## Val-Asn

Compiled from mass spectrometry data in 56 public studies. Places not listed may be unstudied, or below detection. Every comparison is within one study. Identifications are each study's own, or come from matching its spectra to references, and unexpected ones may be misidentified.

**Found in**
- feces (Mus musculus) — 6 studies
- feces (Homo sapiens) — 3 studies
- liver (Eleutheronema tetradactylum) — 2 studies
- A549 cells (Homo sapiens) — 2 studies
- cecal contents (Mus musculus) — 2 studies
- longissimus dorsi muscle (Ovis aries) — 2 studies
- feces (Rattus norvegicus) — 2 studies
- intestinal contents (Acrossocheilus fasciatus) — 1 study
- cultured cells (Alexandrium pacificum) — 1 study
- feces (Andrias davidianus) — 1 study
- whole plant (Arabidopsis thaliana) — 1 study
- polyp (Aurelia coerulea) — 1 study
- polyp (Aurelia coerulea with Bacillus paramycoides) — 1 study
- fruiting body (Auricularia heimuer) — 1 study
- cultured cells (Bacillus siamensis) — 1 study
- rumen fluid (Bos taurus) — 1 study
- seed (Chenopodium album) — 1 study
- seed (Chenopodium formosanum) — 1 study
- seed (Chenopodium quinoa) — 1 study
- intestine (Ctenopharyngodon idella) — 1 study
- intestinal contents (Cyprinus carpio) — 1 study
- intestine (Eleutheronema tetradactylum) — 1 study
- hepatopancreas (Eriocheir sinensis) — 1 study
- cultured cells (Escherichia coli) — 1 study
- cecal contents (Gallus gallus) — 1 study
- cultured cells (Hannaella zeae) — 1 study
- HK-2 cells (Homo sapiens) — 1 study
- AGS cells (Homo sapiens) — 1 study
- saliva (Homo sapiens) — 1 study
- A549 cells (Homo sapiens with Alphainfluenzavirus influenzae) — 1 study
- colorectum (Homo sapiens) — 1 study
- hepatopancreas (Macrobrachium rosenbergii) — 1 study
- heart (Mus musculus) — 1 study
- heart left ventricle (Mus musculus) — 1 study
- liver (Mus musculus) — 1 study
- hepatocellular carcinoma (Mus musculus) — 1 study
- tumor-associated macrophages (Mus musculus) — 1 study
- intestine (Mus musculus) — 1 study
- intestinal contents (Mus musculus) — 1 study
- intestinal contents (Mus musculus with Escherichia coli) — 1 study
- colon contents (Mus musculus) — 1 study
- longissimus dorsi muscle (Oryctolagus cuniculus) — 1 study
- gill (Penaeus vannamei) — 1 study
- anther (Triticum aestivum with Fusarium graminearum) — 1 study

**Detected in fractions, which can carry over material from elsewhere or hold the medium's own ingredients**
- cell suspension culture, soluble fraction (Arabidopsis thaliana) — 1 study
- cultured cells, culture medium (Bacillus sp. HC-1) — 1 study
- root, root exudates (Glycine max) — 1 study
- cultured cells, culture medium (Gordonia sp. HAEJ-1) — 1 study
- cultured cells, culture medium (Leucobacter sp. HA-1 with Gordonia sp. HAEJ-1) — 1 study
- cultured cells, culture medium (Pseudarthrobacter oxydans) — 1 study
- cultured cells, culture medium (Rhizopus microsporus) — 1 study

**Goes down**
- human A549 lung carcinoma cells | Newcastle disease virus infection (MOI 3, 24 h) vs mock | 2.6-fold (n=5)